**Metabolites detected in goat rumen fluid by positive-mode reverse-phase LC-MS**

Dairy goats were fed alfalfa silage made either without an inoculant or with Lactiplantibacillus plantarum BX62, a lactic acid bacterium added to improve silage fermentation, and their rumen fluid was sampled. Rumen microbes ferment dietary fibre and protein, releasing peptides, amino acids, vitamins and lipid breakdown products into the fluid. Extracts were analysed by untargeted reverse-phase liquid chromatography–mass spectrometry in positive ion mode.

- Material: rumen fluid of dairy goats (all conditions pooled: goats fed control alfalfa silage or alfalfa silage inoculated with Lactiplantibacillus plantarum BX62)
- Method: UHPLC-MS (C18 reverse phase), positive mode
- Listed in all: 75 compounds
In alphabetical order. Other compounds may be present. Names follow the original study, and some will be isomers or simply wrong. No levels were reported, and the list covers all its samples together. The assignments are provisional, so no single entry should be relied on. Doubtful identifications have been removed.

2-Aminoadipic acid; 2-Piperidone; 3-Hydroxyisovalerylcarnitine; 4-Aminobenzoic acid; 4-Hydroxyproline; 5'-Methylthioadenosine; Adenine; Adenosine; Ala-Pro; Arg-Gln; Arg-Gly; Arg-Phe; Asn-Arg; Asparagine; Aspartic acid; Betaine; CAR 10:0; CAR 12:0; CAR 14:0; CAR 16:0; CAR 18:1; CAR 18:2; CAR 2:0.
CAR 3:0; CAR 4:0; CAR 5:0; CAR 8:0; Carnitine; Deoxycytidine; Dihydrothymine; Fructose; Gln-Ala; Gln-Leu; Glutamine; Gly-Lys; Glycerophosphocholine; Histamine; Hypoxanthine; Ile-Ala; Ile-Val; Kynurenic acid; Leucine; LPC 14:0; LPC 16:0; LPC 16:1; LPC 18:1.
LPC 18:2; LPC 18:3; LPE 18:1; Lysine; Maltose; Nicotinamide; Nicotinic acid; Palmitamide; PC 16:0_16:0; PC 16:0_18:1; PC 18:0_18:1; Phenylacetylglycine; Phenylalanine; Phosphocholine; Pro-Leu; Pro-Phe; Pro-Val; Pyridoxal; Riboflavin; Serine; Stachydrine; Stearamide; Thiamine.
Threonine; Trigonelline; Trimethylamine N-oxide; Tryptophan; Tyramine; Tyrosine.

The list pools both diets and has no amounts. A series of acylcarnitines from acetyl- to linoleoylcarnitine and several lysophosphatidylcholines are present, together with many short dipeptides that are likely products of protein degradation. Stachydrine and trigonelline are plant betaines that probably come from the alfalfa feed.